Title: Asn-Arg

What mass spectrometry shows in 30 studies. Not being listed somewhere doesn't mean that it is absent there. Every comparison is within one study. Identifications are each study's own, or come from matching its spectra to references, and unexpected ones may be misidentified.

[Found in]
feces (Mus musculus) — 3 studies
cecal contents (Gallus gallus) — 2 studies
liver (Mus musculus) — 2 studies
whole body (Anopheles coluzzii with Plasmodium falciparum) — 1 study
jejunal contents (Bos taurus) — 1 study
rumen fluid (Capra hircus) — 1 study
cultured cells (Chromochloris zofingiensis) — 1 study
root (Cucurbita pepo) — 1 study
hindgut (Cyprinus carpio) — 1 study
hindgut (Cyprinus carpio with Aeromonas hydrophila) — 1 study
intestinal contents (Cyprinus carpio) — 1 study
liver (Eleutheronema tetradactylum) — 1 study
seminal plasma (Homo sapiens) — 1 study
feces (Homo sapiens) — 1 study
semen (Homo sapiens) — 1 study
cultured cells (Komagataella phaffii) — 1 study
intestinal contents (Larimichthys crocea) — 1 study
cecal contents (Mus musculus) — 1 study
tumor-associated macrophages (Mus musculus) — 1 study
intestinal contents (Mus musculus) — 1 study
intestinal contents (Mus musculus with Escherichia coli) — 1 study
stomach (Mus musculus) — 1 study
rhizome (Paris fargesii) — 1 study
rhizome (Paris forrestii) — 1 study
rhizome (Paris polyphylla var. yunnanensis) — 1 study
colon (Rattus norvegicus) — 1 study
intestine (Seriola dumerili) — 1 study
cultured cells (Streptomyces virginiae) — 1 study

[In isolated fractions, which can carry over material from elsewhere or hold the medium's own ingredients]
cultured cells, culture medium (Enterococcus faecium) — 1 study
cultured cells, culture medium (Lacticaseibacillus rhamnosus) — 1 study
cultured cells, culture medium (Streptomyces sp. HU2014) — 1 study

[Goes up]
gonadotropin-treated idiopathic hypogonadotropic hypogonadism vs healthy — seminal plasma of men — 1.5-fold (n=13)